**Metabolites in feces of untreated female C57BL/6J mice (1 to 230 of 690)**

Fresh stool was collected from untreated female C57BL/6J mice, frozen at once and profiled by untargeted liquid chromatography–mass spectrometry. Feces contain undigested diet, host secretions such as bile acids, and the products of gut bacteria. These animals were the untreated controls in a study of how the gut microbiome influences autoimmune neuroinflammation in a mouse model of multiple sclerosis.

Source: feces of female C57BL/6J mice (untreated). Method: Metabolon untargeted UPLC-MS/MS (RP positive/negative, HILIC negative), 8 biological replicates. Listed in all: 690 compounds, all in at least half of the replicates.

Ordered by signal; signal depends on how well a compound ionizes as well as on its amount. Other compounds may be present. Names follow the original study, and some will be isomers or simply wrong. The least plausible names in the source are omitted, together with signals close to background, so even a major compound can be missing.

Oleic acid or Vaccenic acid; Linoleic acid; Glutamic acid; Palmitic acid; Stearic acid; beta-Muricholic acid; 10-Hydroxystearic acid; Deoxycholic acid; Isoleucine; Nicotinic acid; Leucine; Hypoxanthine; Adenine; Phenylalanine; Methionine; Citrulline; Choline; Lysine; Pentadecanoic acid; 5-Aminovaleric acid betaine; Proline; Tyrosine.
Alanine; Deoxycarnitine; FA 18:3; Valine; Lithocholic acid; Phosphate; Guanine; Threonine; 5-Aminopentanoic acid; Hyodeoxycholic acid; Aspartic acid; Arachidonic acid; Glutamine; Palmitoleic acid; Ursocholic acid; Glucose; N-Methylproline; N-Acetylglucosamine or N-Acetylgalactosamine; Creatine; Xanthine; MG 18:1; FA 20:1.
Myristic acid; Succinic acid; alpha-Muricholic acid; Carboxyethyl-GABA; FA 20:3; N,N-Dimethylvaline; Tryptophan; 2-Piperidone; DG 18:2_18:2 (tentative); Pipecolic acid; Cer 18:0;O3/16:0; 2-Hydroxynervonic acid (tentative); alpha-Tocopherol; 12-Ketolithocholic acid; 2-Hydroxypalmitic acid; MG 18:2; Pantothenic acid; Uracil; FA 20:2; Cytidine; Urocanic acid; Serine.
Arachidic acid; Heptadecanoic acid; Oxindole-3-acetic acid; Ergosterol; Nicotinic acid riboside; Cytosine; Pi-Methylimidazoleacetic acid; beta-Cryptoxanthin; Carotene diol; N1,N8-Diacetylspermidine (tentative); PC 18:2_18:2; Deoxyadenosine; Taurine; PC 16:0_18:2; 3-Hydroxyisovalerylcarnitine; N-Acetylneuraminic acid; Maltose; 3-Hydroxyhexadecanoic acid; 2-Hydroxybehenic acid; N5-Acetylornithine; beta-Sitosterol; Betaine.
N-Acetylhistamine; 2-Hydroxyeicosanoic acid (tentative); Ornithine; Lactic acid; ADMA or SDMA; 12alpha-Hydroxy-3-oxo-5beta-cholanoic acid; PC 18:1_18:2 (tentative); 7-Ketodeoxycholic acid; PC 16:0_18:1; Glyceric acid; Cer 18:1;O2/16:0; Sphinganine; Sphingosine; Behenic acid (tentative); Ribose; Cysteine; Methionine sulfoxide; FA 22:1; Malic acid; Mead acid; N,N-Dimethylalanine; N6-(1-Carboxyethyl)lysine.
beta-Alanine; Stigmastadienone; DG 18:1_18:2; Butyric acid or Isobutyric acid; GABA; Cholic acid; Cholesterol; FA 17:1; Docosahexaenoic acid; Val-Leu; 7-Methylguanine; Glycine; Spermidine; N-Acetylaspartic acid; Hyocholic acid; Phytosphingosine; Xylose; SM 34:1;O2; Imidazolepropionic acid; FA 22:5; N-Acetylputrescine; MG 20:5 (tentative).
N-Acetylcadaverine; N2-Acetylornithine; PE 16:0_18:2; LPE 16:0; Asparagine; PC 16:0_16:0; Formiminoglutamic acid; Glycerol 3-phosphate; Glycerophosphoethanolamine; N-Acetylserine; 2-Hydroxystearic acid; Isohyodeoxycholic acid; Indole-3-carboxaldehyde; N-Acetylhistidine; Gly-Val; Fumaric acid; Campesterol; PE 16:0_18:1; Adenosine; 13-HODE or 9-HODE; 4-Pyridoxic acid; LPC 16:0.
Murideoxycholic acid; Malonic acid; Sulfate (tentative); Carnitine; Arginine; Erythronic acid (tentative); Cholest-4-en-3-one; Pyridoxal; 3-Dehydrosphinganine; Pyridoxamine; Pyridoxine; 6-Oxolithocholic acid; Glycerophosphocholine; gamma-Tocopherol or beta-Tocopherol; Arabinose; Dimethylglycine; 11-Methyltridecanoic acid or 12-Methyltridecanoic acid: found in 4 of 8; Ursodeoxycholic acid: found in 5 of 8; 2-Aminophenol; N-Acetylglutamic acid; Glutaric acid; N-Acetylproline.
Cer 18:1;O2/16:0;OH; Uridine; LPC 18:0; Methylsuccinic acid; Octadecenedioic acid; trans-4-Hydroxyproline; N,N-Dimethyl-5-aminovaleric acid: found in 5 of 8; Dehydrolithocholic acid; Glycerol; 3-Hydroxy-3-methylglutaric acid; Fucosterol; Thymidine; Oxindole; N-Acetylmuramic acid; Glycerophosphoglycerol; Glutamic acid 5-methyl ester; Nonadecanoic acid; Nicotinamide riboside; Hydrocinnamic acid; 2-Oxoglutaric acid; PC 18:0_18:2 (tentative): found in 6 of 8; Cholesterol sulfate.
Linoleoyl ethanolamide; N-Acetylarginine; Lactobacillic acid; Enterolactone; Cer 18:1;O2/18:1 (tentative); Deoxycytidine; 12,13-DiHOME; Cer 18:0;O2/16:0; N-Methylalanine; LPC 18:2; LPE 18:0; 3-Ureidopropionic acid; Quinic acid; Suberic acid; N6,N6,N6-Trimethyllysine; PE P-16:0/18:1 (tentative); 1-Methyladenine; dCMP; N-Carbamoylputrescine; LPE P-18:1 (tentative); gamma-Glu-Glu; CMP.
Pheophytin a; Gly-Leu; Azelaic acid; Sarcosine; Leu-Gly; LPE P-18:0 (tentative); 2,4-Dihydroxybutanoic acid; Diaminopimelic acid; LPS 18:0 (tentative); EPA.

Long-chain fatty acids lead the list: oleic or vaccenic and linoleic acid rank highest, with glutamic acid third ahead of palmitic acid, and other free amino acids follow. Bile acids are prominent, including beta-muricholic acid, a major primary bile acid of mice, and the bacterially produced secondary bile acid deoxycholic acid. 10-Hydroxystearic acid, which gut bacteria make by hydrating oleic acid, also ranks near the top.